# Plasma tryptophan metabolites in severe chronic Chagas cardiomyopathy compared with healthy donors

Heparinized plasma from untreated patients with severe chronic Chagas cardiomyopathy, graded by ECG and chest X-ray, was compared with plasma from healthy donors. A targeted LC-MS/MS panel measured tryptophan and its metabolites. Tryptophan is broken down mainly by IDO and related enzymes into kynurenine and downstream products, and a smaller share goes through 5-hydroxytryptophan to serotonin, N-acetylserotonin and melatonin.

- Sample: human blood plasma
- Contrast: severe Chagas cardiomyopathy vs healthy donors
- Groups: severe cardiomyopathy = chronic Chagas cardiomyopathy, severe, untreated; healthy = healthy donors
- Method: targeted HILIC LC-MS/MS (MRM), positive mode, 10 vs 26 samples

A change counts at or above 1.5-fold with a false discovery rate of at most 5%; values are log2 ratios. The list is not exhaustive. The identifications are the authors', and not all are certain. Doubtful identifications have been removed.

Of 14 compounds tested, 2 were higher and 1 lower in “severe cardiomyopathy” than in “healthy”.

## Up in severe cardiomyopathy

| Name | Log2 ratio | Consistent replicates |
| --- | --- | --- |
| N-Acetylserotonin | +1.6 | 8/10 |
| Kynurenine | +1.0 | 10/10 |

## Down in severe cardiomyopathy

| Name | Log2 ratio | Consistent replicates |
| --- | --- | --- |
| Xanthurenic acid | -1.6 | 9/10 |

N-acetylserotonin, the acetylated serotonin that is the precursor of melatonin, is higher in severe cardiomyopathy. Kynurenine, the first stable product of IDO activity, is also higher. Xanthurenic acid, a kynurenine-pathway end product that can activate the aryl hydrocarbon receptor, is lower.